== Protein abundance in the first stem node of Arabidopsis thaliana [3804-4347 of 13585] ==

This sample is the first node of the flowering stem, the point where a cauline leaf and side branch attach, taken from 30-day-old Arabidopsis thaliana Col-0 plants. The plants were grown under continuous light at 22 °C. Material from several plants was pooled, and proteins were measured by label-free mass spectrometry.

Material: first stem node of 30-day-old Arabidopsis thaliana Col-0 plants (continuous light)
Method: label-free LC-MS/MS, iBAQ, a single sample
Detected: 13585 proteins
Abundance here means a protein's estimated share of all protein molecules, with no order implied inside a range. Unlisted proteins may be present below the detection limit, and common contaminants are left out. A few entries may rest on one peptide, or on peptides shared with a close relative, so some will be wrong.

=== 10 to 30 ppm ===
AAE5 (Probable acyl-activating enzyme 5, peroxisomal); AAO1 (Indole-3-acetaldehyde oxidase); AAPT1 (Choline/ethanolaminephosphotransferase 1); ABCB28 (ABC transporter B family member 28); ACA7 (Putative calcium-transporting ATPase 7, plasma membrane-type); ACER (Alkaline ceramidase); ACH2 (Acyl-CoA hydrolase 2); ACLA-2 (ATP-citrate synthase alpha chain protein 2); AHL10 (AT-hook motif nuclear-localized protein 10); AHL14 (AT-hook motif nuclear-localized protein 14); AHL3 (AT-hook motif nuclear-localized protein 3); AIG2LD (AIG2-like protein D); AKHSDH2 (Bifunctional aspartokinase/homoserine dehydrogenase 2, chloroplastic); ALAAT2 (Alanine aminotransferase 2, mitochondrial); ALB4 (ALBINO3-like protein 1, chloroplastic); AP5M (AP-5 complex subunit mu); APA3 (Aspartic proteinase A3); APF1 (Aspartyl protease family protein 1); APR1 (5'-adenylylsulfate reductase 1, chloroplastic); APRF1 (Protein ANTHESIS POMOTING FACTOR 1); APUM5 (Pumilio homolog 5); ARAC6 (Rac-like GTP-binding protein ARAC6); ARAD1 (Probable arabinosyltransferase ARAD1); ARP2 (Large ribosomal subunit protein uL3y); At1g02080 (Uncharacterized protein At1g02080); At1g04290 ((thale cress) hypothetical protein); At1g04350 (1-aminocyclopropane-1-carboxylate oxidase homolog 6); At1g05720 (Selenoprotein F).
At1g06620 (1-aminocyclopropane-1-carboxylate oxidase homolog 1); At1g06900 (Nardilysin-like); At1g07990 (Uncharacterized protein At1g07990); At1g08170 (Histone H2B.2); At1g09440 (non-specific serine/threonine protein kinase); At1g11090 ((thale cress) hypothetical protein); At1g14060 ((thale cress) hypothetical protein); At1g15790 (F7H2.13 protein); At1g16870 (Small ribosomal subunit protein mS29); At1g17220 (Translation initiation factor IF-2, chloroplastic); At1g18980 (Germin-like protein subfamily T member 2); At1g22430 (Alcohol dehydrogenase-like 1); At1g22800 (Putative methyltransferase At1g22800, mitochondrial); At1g24610 ((thale cress) hypothetical protein); At1g29370 (GBF-interacting protein 1 N-terminal domain-containing protein); At1g29530 (At1g29530); At1g29700 ((thale cress) hypothetical protein); At1g48090 (Calcium-dependent lipid-binding family protein); At1g51080 (Golgin family A protein); At1g51730 (Ubiquitin-conjugating enzyme family protein); At1g53430 (Probable LRR receptor-like serine/threonine-protein kinase At1g53430); At1g55265 (Uncharacterized protein); At1g55890 (Small ribosomal subunit protein mS78 (rPPR3a)); At1g56145 (non-specific serine/threonine protein kinase); At1g56660 (Uncharacterized protein); At1g57770 (FAD/NAD(P)-binding oxidoreductase family protein); At1g60730 (Probable aldo-keto reductase 5); At1g62780 (Dimethylallyl, adenosine tRNA methylthiotransferase).
At1g63830 (PLAC8 family protein); At1g64880 (S5 DRBM domain-containing protein); AT1G65540; At1g68220 (Aerobic coproporphyrinogen-III oxidase (DUF1218)); At1g75510 (At1g75700); At1g77480 (Aspartic proteinase Asp1); At1g77550 (At1g77550); At1g78140 (Uncharacterized methyltransferase At1g78140, chloroplastic); At1g80930 (At1g80930/F23A5_23); At2g04410 (RPM1-interacting protein 4 (RIN4) family protein); At2g04650 (Uncharacterized protein); At2g04900 (Transmembrane protein 256 homolog); At2g05310 (Transmembrane protein); At2g14835 (Expressed protein); At2g16460 (Uncharacterized protein); At2g16630 (Uncharacterized protein At2g16630); At2g16660 ((thale cress) hypothetical protein); At2g18510 (Splicing factor 3B subunit 4); At2g18990 (Thioredoxin domain-containing protein 9 homolog); At2g20940 (DUF1279 domain-containing protein); At2g21385 (Uncharacterized protein); At2g22795 (Uncharacterized protein); At2g23820 (5'-deoxynucleotidase); At2g25800 ((thale cress) hypothetical protein); At2g27290 (At2g27290); At2g29320 (Tropinone reductase homolog At2g29320); At2g30170 (Probable protein phosphatase 2C 26); At2g30700 (GPI-anchored protein).
At2g30720 (Uncharacterized protein At2g30720); At2g30880 (Uncharacterized protein At2g30880); At2g31350 (Hydroxyacylglutathione hydrolase 2, mitochondrial); At2g31800 (Protein kinase domain-containing protein); At2g33255 (Haloacid dehalogenase-like hydrolase domain-containing protein At2g33255); At2g33630 (3-beta hydroxysteroid dehydrogenase/isomerase domain-containing protein); At2g33840 (Tyrosine--tRNA ligase 1, cytoplasmic); At2g34560 ((thale cress) hypothetical protein); At2g34930 (Disease resistance family protein / LRR family protein); At2g36290 (Alpha/beta-Hydrolases superfamily protein); At2g38000 (Chaperone protein dnaJ-like protein); At2g38580 (Mitochondrial ATP synthase D chain-related protein); At2g38610 (KH domain-containing protein At2g38610); At2g38770 (Uncharacterized protein At2g38770); At2g39795 (Uncharacterized protein At2g39795, mitochondrial); At2g40020 (Nucleolar histone methyltransferase-related protein); At2g40980 (At2g40980); At2g43620 (Endochitinase At2g43620); At2g44260 (DUF946 family protein (DUF946)); At3g01800 (Ribosome-recycling factor, chloroplastic); At3g01980 (NAD(P)-binding Rossmann-fold superfamily protein); At3g02420 (AT3g02420/F16B3_5); At3g02510 (Regulator of chromosome condensation (RCC1) family protein); At3g03330 (AT3g03330/T21P5_25); At3g04480 (Diphthine--ammonia ligase); At3g04930 (Probable transcription factor At3g04930); At3g05100 (Methyltransferase type 12 domain-containing protein); At3g06410 (Zinc finger CCCH domain-containing protein 34).
At3g07140 (GPI transamidase component Gpi16 subunit family protein); At3g07180 (GPI transamidase component PIG-S-like protein); At3g07640 ((thale cress) hypothetical protein); AT3G07750; At3g08780 (AT3g08780/F17O14_25); At3g13060 (YTH domain-containing family protein); At3g13410 (2-C-methyl-D-erythritol 4-phosphate cytidylyltransferase); At3g13800 (At3g13800); At3g13845 ((thale cress) hypothetical protein); At3g14220 (GDSL esterase/lipase At3g14220); At3g14560 (AT3g14560/MIE1_6); At3g17900 (AT3g17900/MEB5_12); At3g18270 (Dipeptide epimerase); At3g18580 ((thale cress) hypothetical protein); At3g19000 (2-oxoglutarate (2OG) and Fe(II)-dependent oxygenase superfamily protein); At3g19950 (E3 ubiquitin-protein ligase RING1-like); At3g19990 (Uncharacterized protein At3g19990); At3g21215 (RRM domain-containing protein); At3g25545 (AT3g25550/MWL2_17); At3g33530 (Transducin family protein / WD-40 repeat family protein); At3g44380 (Water stress and hypersensitive response domain-containing protein); AT3G48720; At3g50280 (Uncharacterized acetyltransferase At3g50280); At3g50390 (At3g50390); At3g51130 (PHAF1 protein At3g51130); AT3G51610; At3g51980 (Nucleotide exchange factor Fes1 domain-containing protein); At3g52610 (GATA zinc finger protein).
At3g52640/At3g52650 (Nicastrin); At3g53470 (2,3-bisphosphoglycerate-independent phosphoglycerate mutase); At3g54760 (Dentin sialophosphoprotein-like protein); At3g55430 (glucan endo-1,3-beta-D-glucosidase); At3g55605 (At3g55605); AT3G56430; AT3G57220; At3g58640 (non-specific serine/threonine protein kinase); At3g61200 (Thioesterase domain-containing protein); At3g62010 (Metal ion-binding protein); At3g63000 (NPL4-like protein 1); At4g01290 (Uncharacterized protein At4g01290); At4g04320 (Malonyl-CoA decarboxylase family protein); At4g06744 (Uncharacterized protein At4g06744); At4g08280 (Glutaredoxin-like protein); At4g08320 (TPR8); At4g08350 (Putative transcription elongation factor SPT5 homolog 1); At4g09620 (Uncharacterized protein At4g09620); At4g09750 (NAD(P)-binding Rossmann-fold superfamily protein); At4g10000 (Thioredoxin family protein); At4g10100 (Molybdopterin synthase sulfur carrier subunit); At4g10280 ((thale cress) hypothetical protein); At4g10330 ((thale cress) hypothetical protein); At4g11060 (Single-stranded DNA-binding protein, mitochondrial); At4g11175 (Translation initiation factor IF-1, chloroplastic); At4g11790 (Uncharacterized protein AT4g11790); At4g15790 (Uncharacterized protein); At4g15930 (Dynein light chain).
AT4G16330; At4g16770 (AT4G16770 protein); At4g17470 (Alpha/beta-Hydrolases superfamily protein); At4g18465 (Probable pre-mRNA-splicing factor ATP-dependent RNA helicase DEAH9); AT4G22720; AT4G23820; At4g24160 (1-acylglycerol-3-phosphate O-acyltransferase); At4g25660 (At4g25660); At4g26130 (AT4g26130/F20B18_240); At4g26210 (Copia-like retroelement pol polyprotein); At4g26550 (Vesicle transport protein); At4g28100 (Uncharacterized GPI-anchored protein At4g28100); At4g28380 (Cell wall hydroxyproline-rich glycoprotein); At4g30490 (AFG1-like ATPase family protein); At4g32130 (ER membrane protein complex subunit 7 homolog); At4g32605 (AT4G32605 protein); At4g35320 ((thale cress) hypothetical protein); At4g36010 (Pathogenesis-related thaumatin superfamily protein); At4g36210 (Transmembrane/coiled-coil protein (DUF726)); At4g36440 (G-protein coupled receptor); At4g37190 (Protein misato homolog 1); At4g37820 (Transmembrane protein); At4g38225 (Glycerol kinase); At5g01210 (AT5g01210/F7J8_190); At5g01390 (J domain-containing protein); At5g01460 (LIMR family protein At5g01460); At5g01800 (Pulmonary surfactant-associated protein B); At5g02740 (Uncharacterized protein At5g02740).
At5g03430 (FAD synthase); At5g03905 (Iron-sulfur assembly protein IscA-like 2, mitochondrial); At5g05200 (Uncharacterized aarF domain-containing protein kinase At5g05200, chloroplastic); At5g06830 (CDK5RAP3 protein homolog); At5g07360 (Amidase family protein); AT5G08580; At5g11890 (EMB3135); At5g12410 (THUMP domain-containing protein); At5g14240 (Uncharacterized protein At5g14240); At5g15640 (Mitochondrial substrate carrier family protein); At5g16810 (Protein kinase domain-containing protein); At5g17390 ((thale cress) hypothetical protein); AT5G17440; At5g17670 (GPI inositol-deacylase); At5g18500 (Probable receptor-like protein kinase At5g18500); At5g19110 (Eukaryotic aspartyl protease family protein); At5g19630 (Alpha/beta-Hydrolases superfamily protein); At5g23535 ((thale cress) hypothetical protein); At5g23575 (Uncharacterized protein At5g23575); At5g24260 (At5g24260); At5g24690 (Uncharacterized protein At5g24690); At5g25070 (Neurofilament light protein); At5g27670 (Probable histone H2A.5); At5g28740 (Uncharacterized protein); At5g35200 (Putative clathrin assembly protein At5g35200); At5g35970 (AT5G35970 protein); At5g38640 (Translation initiation factor eIF2B subunit delta); At5g38900 (DSBA-like thioredoxin domain-containing protein).
At5g38990 (Probable receptor-like protein kinase At5g38990); At5g42770 ((thale cress) hypothetical protein); At5g44730 ((thale cress) hypothetical protein); At5g48370 (HotDog ACOT-type domain-containing protein); At5g49980 (Transport inhibitor response 1-like protein); At5g51880 (Fe2OG dioxygenase domain-containing protein); At5g52410 (Oxidoreductase/transition metal ion-binding protein); At5g52580 (TBC1 domain family member 15); At5g53070 (Large ribosomal subunit protein bL9c); At5g53180 (Polypyrimidine tract-binding protein homolog 2); At5g53330 ((thale cress) hypothetical protein); At5g53650 (Transmembrane protein); At5g54240 (Uncharacterized protein At5g54240); At5g54855 (AT1g27100/T7N9_16); AT5G54940; At5g55860 (WEB family protein At5g55860); AT5G56020; At5g56420 (F-box/FBD/LRR-repeat protein At5g56420); At5g57120 (Srp40 C-terminal domain-containing protein); AT5G64670; AT5G66860; At5g67130 (PI-PLC X domain-containing protein At5g67130); ATE1; ATHB-9 (Homeobox-leucine zipper protein ATHB-9); ATP6-2 (ATP synthase subunit a-2); ATTI4 (Defensin-like protein 196); AVT6A (Amino acid transporter AVT6A); BGLU21 (Beta-glucosidase 21).
BGLU46 (Beta-glucosidase 46); BHLH128 (Transcription factor bHLH128); BOLA2 (Protein BOLA2); BT1 (Adenine nucleotide transporter BT1, chloroplastic/mitochondrial); C50 (Chaperone protein dnaJ 50); CALS10 (Callose synthase 10); CAMTA3 (Calmodulin-binding transcription activator 3); CAR7 (Protein C2-DOMAIN ABA-RELATED 7); CBP60B (Calmodulin-binding protein 60 B); CBSCBSPB3 (CBS domain-containing protein CBSCBSPB3); CCD4 (Probable carotenoid cleavage dioxygenase 4, chloroplastic); CDC5 (Cell division cycle 5-like protein); CDKC-2 (Cyclin-dependent kinase C-2); CDKF-1 (Cyclin-dependent kinase F-1); CDS5 (Phosphatidate cytidylyltransferase 5, chloroplastic); CHI3 (Probable chalcone--flavanone isomerase 3); CID11 (Polyadenylate-binding protein-interacting protein 11); CLPC2 (Chaperone protein ClpC2, chloroplastic); CNX3 (Cyclic pyranopterin monophosphate synthase, mitochondrial); COB (Protein COBRA); COG1 (Conserved oligomeric Golgi complex subunit 1); COG2 (Conserved oligomeric Golgi complex subunit 2); COG3 (Conserved oligomeric Golgi complex subunit 3); COG8 (Conserved oligomeric Golgi complex subunit 8); COQ3 (Ubiquinone biosynthesis O-methyltransferase, mitochondrial); COR15B (Protein COLD-REGULATED 15B, chloroplastic); CPK10 (Calcium-dependent protein kinase 10); CPK13 (Calcium-dependent protein kinase 13).
CpNIFS3 (Probable L-cysteine desulfhydrase, chloroplastic); CRK10 (Cysteine-rich receptor-like protein kinase 10); CRRSP55 (Cysteine-rich repeat secretory protein 55); CSN1 (COP9 signalosome complex subunit 1); CSN4 (COP9 signalosome complex subunit 4); CSN8 (COP9 signalosome complex subunit 8); CTPA1 (Carboxyl-terminal-processing peptidase 1, chloroplastic); CWINV1 (Beta-fructofuranosidase, insoluble isoenzyme CWINV1); CYP21-1 (Peptidyl-prolyl cis-trans isomerase CYP21-1); CYTC-2 (Cytochrome c-2); DABB1 (Stress-response A/B barrel domain-containing protein DABB1); DBR1 (Lariat debranching enzyme); DEGP7 (Protease Do-like 7); DEK1 (DEK domain-containing chromatin-associated protein 1); DEK2 (DEK domain-containing chromatin-associated protein 2); DHDPS1 (4-hydroxy-tetrahydrodipicolinate synthase 1, chloroplastic); DJA6 (Chaperone protein dnaJ A6, chloroplastic); DOX1 (Alpha-dioxygenase 1); DPL1 (Sphingosine-1-phosphate lyase); DRT101 (Phosphoacetylglucosamine mutase); DUT (Deoxyuridine 5'-triphosphate nucleotidohydrolase); DVR (Divinyl chlorophyllide a 8-vinyl-reductase, chloroplastic); E1-BETA-2 (Pyruvate dehydrogenase E1 component subunit beta-3, chloroplastic); EDS1 (Protein EDS1); EFR (LRR receptor-like serine/threonine-protein kinase EFR); EIF4B1 (Eukaryotic translation initiation factor 4B1); ELI5 (Phenylacetaldehyde synthase); emb2742.
ERF1-3 (Eukaryotic peptide chain release factor subunit 1-3); ESP1; EXO70A1 (Exocyst complex component EXO70A1); EXPA13 (Expansin-A13); FAB2 (Stearoyl-[acyl-carrier-protein] 9-desaturase 7, chloroplastic); FDC1 (Ferredoxin C 1, chloroplastic); FHIT (Bifunctional bis(5'-adenosyl)-triphosphatase/adenylylsulfatase FHIT); FIS1A (Mitochondrial fission 1 protein A); FLAP1 (FLUCTUATING-LIGHT-ACCLIMATION protein 1, chloroplastic); FPP4 (Filament-like plant protein 4); FTRA1 (Ferredoxin-thioredoxin reductase subunit A1, chloroplastic); FTSH11 (ATP-dependent zinc metalloprotease FTSH 11, chloroplastic/mitochondrial); GAE1 (UDP-glucuronate 4-epimerase 1); GATL1 (Probable galacturonosyltransferase-like 1); GAUT11 (Hexosyltransferase GAUT11); GAUT9 (Probable galacturonosyltransferase 9); GC5 (Golgin candidate 5); GC6 (Golgin candidate 6); GCD1 (Small ribosomal subunit protein mS75); GGPPS1 (Heterodimeric geranylgeranyl pyrophosphate synthase large subunit 1, chloroplastic); GID8 (Protein GID8 homolog); GIF2 (GRF1-interacting factor 2); GMT1 (Glycosylinositol phosphorylceramide mannosyl transferase 1); GPX3 (Probable glutathione peroxidase 3, mitochondrial); GPX8 (Probable glutathione peroxidase 8); GRXC3 (Glutaredoxin-C3); GSH3 (Probable glutamate dehydrogenase 3); HCC1 (Protein SCO1 homolog 1, mitochondrial).
HCF101 (Fe-S cluster assembly factor HCF101, chloroplastic); HDA5 (Histone deacetylase 5); HMA1 (Probable cadmium/zinc-transporting ATPase HMA1, chloroplastic); HOZ (Non-canonical heme oxygenase HOZ, chloroplastic); HSP70-4 (Heat shock 70 kDa protein 4); IBR5 (Protein-tyrosine-phosphatase IBR5); ICDH (Peroxisomal isocitrate dehydrogenase [NADP]); IMPA3 (Importin subunit alpha-3); IMPDH (Inosine-5'-monophosphate dehydrogenase 1); INT1 (Inositol transporter 1); INVB (Probable alkaline/neutral invertase B); INVE (Alkaline/neutral invertase E, chloroplastic); IPK (Isopentenyl phosphate kinase); IPP2 (Isopentenyl-diphosphate Delta-isomerase II, chloroplastic); IPS2 (Inositol-3-phosphate synthase isozyme 2); IQD32 (Protein IQ-DOMAIN 32); ISCA (Iron-sulfur assembly protein IscA, chloroplastic); KAT1 (3-ketoacyl-CoA thiolase 1, peroxisomal); KEU (SNARE-interacting protein KEULE); KIN11 (SNF1-related protein kinase catalytic subunit alpha KIN11); KIN14B (Kinesin-like protein KIN-14B); KIN2 (Stress-induced protein KIN2); KINB2 (SNF1-related protein kinase regulatory subunit beta-2); KNAT4 (Homeobox protein knotted-1-like 4); LA1 (La protein 1); LARP6A (La-related protein 6A); LCMT1 (Leucine carboxyl methyltransferase 1 homolog); LPAT1 (1-acyl-sn-glycerol-3-phosphate acyltransferase LPAT1, chloroplastic).
LPPG (Lipid phosphate phosphatase gamma); LSF2 (Phosphoglucan phosphatase LSF2, chloroplastic); LSM8 (Sm-like protein LSM8); LTO1 (Thiol-disulfide oxidoreductase LTO1); LTPG12 (Non-specific lipid transfer protein GPI-anchored 12); LUH (Transcriptional corepressor LEUNIG_HOMOLOG); LYSA1 (Diaminopimelate decarboxylase 1, chloroplastic); MAN2 (Mannan endo-1,4-beta-mannosidase 2); MANP (Putative mannan endo-1,4-beta-mannosidase P); MAP70.1 (Microtubule-associated protein 70-1); MBF1A (Multiprotein-bridging factor 1a); MDH3 (Malate dehydrogenase 3, cytoplasmic); MDN1 (Midasin); MEFG2 (Elongation factor G-2, mitochondrial); MES1 (Methylesterase 1); MFDX2 (Adrenodoxin-like protein 2, mitochondrial); MIND1 (Septum site-determining protein minD homolog, chloroplastic); MitHPPK/DHPS (Folate synthesis bifunctional protein, mitochondrial); MKK5 (Mitogen-activated protein kinase kinase 5); MOR1 (Protein MOR1); MORF1 (Multiple organellar RNA editing factor 1, mitochondrial); MSRB1 (Peptide methionine sulfoxide reductase B1, chloroplastic); MSRB3 (Peptide methionine sulfoxide reductase B3); MSSP2 (Monosaccharide-sensing protein 2); NADK3 (NADH kinase); NAT6 (Nucleobase-ascorbate transporter 6); NCBP (Eukaryotic translation initiation factor NCBP); NDX1 (Protein NEOXANTHIN-DEFICIENT 1).
NEK7 (Serine/threonine-protein kinase Nek7); NFD3 (Small ribosomal subunit protein uS11m); NIP1-1 (Aquaporin NIP1-1); NOP5-1 (Probable nucleolar protein 5-1); NRP2 (NAP1-related protein 2); NRPB9B (DNA-directed RNA polymerases II, IV and V subunit 9B); NSH3 (Nucleoside hydrolase 3); NTMC2T6.1 (C2 domain-containing protein At1g53590); NUA (Nuclear-pore anchor); NUDT14 (Nudix hydrolase 14, chloroplastic); NUDT15 (Nudix hydrolase 15, mitochondrial); NUDT19 (Nudix hydrolase 19, chloroplastic); NUDT2 (Nudix hydrolase 2); NUDT26 (Nudix hydrolase 26, chloroplastic); NUP155 (Nuclear pore complex protein NUP155); NUP58 (Nuclear pore complex protein NUP58); NUP93A (Nuclear pore complex protein NUP93A); OEP21B (Outer envelope pore protein 21B, chloroplastic); OFUT15 (O-fucosyltransferase 15); OMA1 (Mitochondrial metalloendopeptidase OMA1); ORP3B (Oxysterol-binding protein-related protein 3B); ORRM2 (Organelle RRM domain-containing protein 2, mitochondrial); OTU1 (OVARIAN TUMOR DOMAIN-containing deubiquitinating enzyme 1); OTU5 (OVARIAN TUMOR DOMAIN-containing deubiquitinating enzyme 5); P4H3 (Probable prolyl 4-hydroxylase 3); P4H7 (Probable prolyl 4-hydroxylase 7); PAB5 (Polyadenylate-binding protein 5); PAI2 (N-(5'-phosphoribosyl)anthranilate isomerase 2, chloroplastic).
PAT24 (Protein S-acyltransferase 24); PATL6 (Patellin-6); PCK2 (Phosphoenolpyruvate carboxykinase (ATP) 2); PCO3 (Plant cysteine oxidase 3); PDF1B (Peptide deformylase 1B, chloroplastic/mitochondrial); PDIL2-2 (Protein disulfide-isomerase like 2-2); PDLP2 (Plasmodesmata-located protein 2); PDX2 (Probable pyridoxal 5'-phosphate synthase subunit PDX2); PER41 (Peroxidase 41); PER47 (Peroxidase 47); PEX7 (Peroxisome biogenesis protein 7); PFD3 (Prefoldin subunit 3); PFK4 (ATP-dependent 6-phosphofructokinase 4, chloroplastic); PFK6 (ATP-dependent 6-phosphofructokinase 6); PGL2 (Probable 6-phosphogluconolactonase 2); PMEI3 (Pectinesterase inhibitor 3); PMEI6 (Pectinesterase inhibitor 6); PMI1 (Protein PLASTID MOVEMENT IMPAIRED 1); PNM1 (Small ribosomal subunit protein mL104 (rPPR9)); PP7 (Serine/threonine-protein phosphatase 7); PPA3 (Soluble inorganic pyrophosphatase 3); PRA1E (PRA1 family protein E); PRA1F3 (PRA1 family protein F3); PRF3 (Profilin-3); PRMT14 (Probable histone-arginine methyltransferase 1.4); PU1 (Pullulanase 1, chloroplastic); PUMY (Pseudouridine-5'-phosphate glycosidase); PUR3 (Phosphoribosylglycinamide formyltransferase, chloroplastic).
PUX10 (Plant UBX domain-containing protein 10); PUX11 (Plant UBX domain-containing protein 11); PUX7 (Plant UBX domain-containing protein 7); PYRR (Riboflavin biosynthesis protein PYRR, chloroplastic); RABA2D (Ras-related protein RABA2d); RABD2A (Ras-related protein RABD2a); RAD23B (Ubiquitin receptor RAD23b); RBX1A (RING-box protein 1a); REV1 (DNA repair protein REV1); RH20 (DEAD-box ATP-dependent RNA helicase 20); RH21 (DEAD-box ATP-dependent RNA helicase 21); RHM3 (Trifunctional UDP-glucose 4,6-dehydratase/UDP-4-keto-6-deoxy-D-glucose 3,5-epimerase/UDP-4-keto-L-rhamnose-reductase RHM3); RHON1 (Rho-N domain-containing protein 1, chloroplastic); RIBA2 (Monofunctional riboflavin biosynthesis protein RIBA 2, chloroplastic); RIC7; RIN4 (RPM1-interacting protein 4); RLPH2 (Tyrosine-protein phosphatase RLPH2); RPA2A (Replication protein A 32 kDa subunit A); RPL10AC (Large ribosomal subunit protein uL1x); RPL13AD (Large ribosomal subunit protein uL13w); RPL7D (Large ribosomal subunit protein uL30w); RPN1B (26S proteasome non-ATPase regulatory subunit 2 homolog B); RPN9A (26S proteasome non-ATPase regulatory subunit 13 homolog A); RPP8 (Disease resistance protein RPP8); RPS4D (Small ribosomal subunit protein eS4x); RPS9M (Small ribosomal subunit protein uS9m); RZ1C (Glycine-rich RNA-binding protein RZ1C); S-ACP-DES5 (Stearoyl-[acyl-carrier-protein] 9-desaturase 5, chloroplastic).
SARD4 (Protein SAR DEFICIENT 4); SBT1.3 (Subtilisin-like protease SBT1.3); SCE1 (SUMO-conjugating enzyme SCE1); SCL5 (Scarecrow-like protein 5); SCPL24 (Serine carboxypeptidase 24); SCPL46 (Serine carboxypeptidase-like 46); SCPL8 (Serine carboxypeptidase-like 8); SEC3A (Exocyst complex component SEC3A); SIA1 (Sialyltransferase-like protein 1); SKIP (SNW/SKI-interacting protein); SPL3 (Squamosa promoter-binding-like protein 3); SPS2 (Probable sucrose-phosphate synthase 2); SRF6 (Protein STRUBBELIG-RECEPTOR FAMILY 6); SRG1 (Protein SRG1); SSL11 (Protein STRICTOSIDINE SYNTHASE-LIKE 11); SSL4 (Protein STRICTOSIDINE SYNTHASE-LIKE 4); STN8 (Serine/threonine-protein kinase STN8, chloroplastic); STY46 (Serine/threonine-protein kinase STY46); SUS5 (Sucrose synthase 5); SYP51 (Syntaxin-51); TAF15B (Transcription initiation factor TFIID subunit 15b); TATA (Sec-independent protein translocase protein TATA, chloroplastic); TBL37 (Protein trichome birefringence-like 37); TCP22 (Transcription factor TCP22); THIC (Phosphomethylpyrimidine synthase, chloroplastic); THIM (Hydroxyethylthiazole kinase); TIP2-2 (Probable aquaporin TIP2-2); TIP41L (TIP41-like protein).
TMK3 (Receptor-like kinase TMK3); TMN10 (Transmembrane 9 superfamily member 10); TOM2A (Tobamovirus multiplication protein 2A); TOM6 (Mitochondrial import receptor subunit TOM6 homolog); TOPP1 (Serine/threonine-protein phosphatase PP1 isozyme 1); TPK1 (Thiamine pyrophosphokinase 1); TPR2 (Topless-related protein 2); TPR4 (Topless-related protein 4); TRM112A (Multifunctional methyltransferase subunit TRM112 homolog A); TRM82; TRX9 (Thioredoxin H9); TSBtype2; TTL (Uric acid degradation bifunctional protein TTL); TYRAAT2 (Arogenate dehydrogenase 2, chloroplastic); U1A (U1 small nuclear ribonucleoprotein A); U2AF35B (Splicing factor U2af small subunit B); UBC35 (Ubiquitin-conjugating enzyme E2 35); UBP1A (Oligouridylate-binding protein 1A); UBP3 (Ubiquitin carboxyl-terminal hydrolase 3); UCH2 (Ubiquitin carboxyl-terminal hydrolase 2); UEV1A (Ubiquitin-conjugating enzyme E2 variant 1A); UGNT1 (UDP-N-acetylglucosamine transporter UGNT1); UGT71B7 (UDP-glycosyltransferase 71B7); UGT71D1 (UDP-glycosyltransferase 71D1); UGT72E1 (UDP-glycosyltransferase 72E1); UGT84A3 (UDP-glycosyltransferase 84A3); UGT89B1 (Flavonol 3-O-glucosyltransferase UGT89B1); VPS24-1 (Vacuolar protein sorting-associated protein 24 homolog 1).
VPS35C (Vacuolar protein sorting-associated protein 35C); VPS54 (Vacuolar protein sorting-associated protein 54, chloroplastic); VSR6 (Vacuolar-sorting receptor 6); VTE6 (Protein VTE6, chloroplastic); WDL4 (Protein WVD2-like 4); WIN2 (Probable protein phosphatase 2C 59); XK1 (D-ribulose kinase); XLT2 (Xyloglucan galactosyltransferase XLT2); XTH31 (Xyloglucan endotransglucosylase/hydrolase protein 31); Y3IP1 (Ycf3-interacting protein 1, chloroplastic); YCF54 (Protein YCF54, chloroplastic); ZFWD2 (Zinc finger CCCH domain-containing protein 63).